Title: Free ceramides in epidermis of newborn Fatp4 mutant versus heterozygous mice

FATP4 (SLC27A4) is an acyl-CoA synthetase that converts very long and ultralong fatty acids to their CoA esters for use in barrier lipids. Its loss causes ichthyosis prematurity syndrome in people, and mice homozygous for the wrfr mutation die as newborns from a defective skin barrier. Free lipids from newborn epidermis were fractionated, and the ceramide fraction was measured by direct-infusion mass spectrometry with internal standards and normalization to dry weight. Mutants are compared with heterozygous littermate-type controls.

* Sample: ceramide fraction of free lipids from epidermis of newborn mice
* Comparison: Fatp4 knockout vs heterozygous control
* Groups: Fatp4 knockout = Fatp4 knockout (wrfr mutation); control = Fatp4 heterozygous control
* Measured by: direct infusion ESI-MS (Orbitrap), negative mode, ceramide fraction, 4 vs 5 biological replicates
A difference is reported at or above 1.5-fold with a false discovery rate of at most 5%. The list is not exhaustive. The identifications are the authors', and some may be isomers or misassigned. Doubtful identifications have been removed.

Of 49 compounds tested, 17 were higher and 18 lower in “Fatp4 knockout” than in “control”.

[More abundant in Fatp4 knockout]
* Cer 18:1;O2/18:0 [9.2x, 4/4 agree]
* Cer 18:1;O2/24:1;(2OH) [7.5x, 4/4 agree]
* Cer 18:1;O2/20:0 [7.4x, 4/4 agree]
* Cer 18:0;O3/24:0 [6.4x, 4/4 agree]
* Cer 18:1;O2/26:1 [6.3x, 4/4 agree]
* Cer 18:1;O2/24:1 [5.4x, 4/4 agree]
* Cer 18:0;O3/22:0 [4.7x, 4/4 agree]
* Cer 18:0;O3/23:0 [4.7x, 4/4 agree]
* Cer 18:1;O2/18:1 [3.4x, 4/4 agree]
* Cer 18:1;O2/26:1;(2OH) [3.4x, 4/4 agree]
* Cer 18:1;O2/22:0;(2OH) [3.1x, 4/4 agree]
* Cer 18:1;O2/25:1;(2OH) [2.8x, 4/4 agree]
* Cer 18:1;O2/23:0;(2OH) [2.5x, 4/4 agree]
* Cer 18:1;O2/18:0;(2OH) [2.4x, 4/4 agree]
* Cer 18:1;O2/22:0 [2.1x, 4/4 agree]
* Cer 18:1;O2/24:0;(2OH) or Cer 16:1;O2/26:0;(3OH) [2x, 4/4 agree]
* Cer 18:1;O2/16:0;(2OH) [1.9x, 4/4 agree]

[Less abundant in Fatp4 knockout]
* Cer 18:0;O2/26:0 [15x, 4/4 agree]
* Cer 17:0;O2/26:0 or Cer 18:0;O2/25:0 [12x, 4/4 agree]
* Cer 18:1;O2/32:0;O(FA 18:2) [11x, 4/4 agree]
* Cer 18:1;O2/27:0 or Cer 17:1;O2/28:0 [5.6x, 4/4 agree]
* Cer 17:1;O2/34:1;O(FA 18:2) or Cer 18:1;O2/33:1;O(FA 18:2) [5.2x, 4/4 agree]
* Cer 18:1;O2/36:1;O(FA 18:2) [4.8x, 4/4 agree]
* Cer 18:1;O2/34:1;O(FA 18:2) [4.4x, 4/4 agree]
* Cer 18:1;O2/28:0 [4.3x, 4/4 agree]
* Cer 17:1;O2/26:0 or Cer 18:1;O2/25:0 [4.3x, 4/4 agree]
* Cer 17:1;O2/32:0;O(FA 18:2) or Cer 18:1;O2/31:0;O(FA 18:2) [4.2x, 2/2 agree]
* Cer 18:1;O2/30:0;O(FA 18:2) [4.1x, 4/4 agree]
* Cer 18:1;O2/35:1;O(FA 18:2) or Cer 17:1;O2/36:1;O(FA 18:2) [3.1x, 2/2 agree]
* Cer 18:1;O2/26:0 [2.8x, 4/4 agree]
* Cer 18:0;O2/27:1;(2OH) or Cer 18:1;O2/27:0;(2OH) [2.2x, 4/4 agree]
* Cer 18:1;O2/32:1;O(FA 18:2) [2.2x, 4/4 agree]
* Cer 18:1;O2/34:2;O(FA 18:2) [2.2x, 4/4 agree]
* Cer 18:1;O2/25:0;(2OH) or Cer 17:1;O2/26:0;(3OH) [1.9x, 4/4 agree]
* Cer 18:0;O2/24:0 [1.7x, 4/4 agree]

Lower in the mutant are non-hydroxy ceramides with saturated chains of 25 carbons or more, such as Cer 18:0;O2/26:0, and the linoleate-esterified ω-O-acylceramides. Shorter saturated species (18:0, 20:0), monounsaturated 24:1 and 26:1 species, phytosphingosine ceramides and many α-hydroxy ceramides are higher. This pattern fits a failure to activate saturated ultralong fatty acids, with shorter chains used in their place. Mutant epidermis is also structurally abnormal, so part of the shift may reflect altered differentiation.